Methyllysine

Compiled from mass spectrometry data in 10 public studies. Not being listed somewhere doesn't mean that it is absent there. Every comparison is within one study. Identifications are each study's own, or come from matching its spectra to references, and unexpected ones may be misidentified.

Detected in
blood (Homo sapiens): 6 studies
blood plasma (Homo sapiens): 3 studies
red blood cells (Homo sapiens): 3 studies
cultured cells (Schizosaccharomyces pombe): 2 studies
urine (Homo sapiens): 1 study
blood (Mus musculus): 1 study
dorsal skin (Mus musculus): 1 study
liver (Mus musculus): 1 study
bloodstream form (Trypanosoma brucei): 1 study

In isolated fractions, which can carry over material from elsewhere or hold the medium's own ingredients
red blood cells, erythrocytes (Homo sapiens): 1 study